**Tobacco filler leaves after 72 h versus 0 h of solid-state fermentation with Enterobacter hormaechei**

Cured tobacco filler leaves, brought to 30% moisture, were sprayed with a washed suspension of the bacterium Enterobacter hormaechei. They were then sealed and fermented at 30 °C and 70% humidity. Small polar metabolites such as amino acids, sugars and organic acids were profiled by gas chromatography–mass spectrometry after chemical derivatization. This comparison sets leaves sampled right after inoculation against leaves fermented for 72 h.

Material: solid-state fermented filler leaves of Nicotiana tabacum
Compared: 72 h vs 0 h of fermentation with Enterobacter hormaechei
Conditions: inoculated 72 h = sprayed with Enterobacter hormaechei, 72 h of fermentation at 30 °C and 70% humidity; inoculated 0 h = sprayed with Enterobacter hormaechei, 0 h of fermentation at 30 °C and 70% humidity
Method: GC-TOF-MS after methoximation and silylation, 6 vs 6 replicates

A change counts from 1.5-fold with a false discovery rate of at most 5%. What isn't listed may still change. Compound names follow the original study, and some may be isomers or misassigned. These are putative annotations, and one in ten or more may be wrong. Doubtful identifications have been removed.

Of 62 compounds tested, none was higher and 1 lower in “inoculated 72 h” than in “inoculated 0 h”.

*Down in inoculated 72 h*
Tyrosine [34×, 6/6 agree]

Tyrosine falls sharply over the 72 h of fermentation, which fits microbial uptake or breakdown of free aromatic amino acids. Both groups were inoculated, so this is a time course: effects of incubation itself, such as leaf enzymes or resident microbes, are not separated from those of the added bacterium.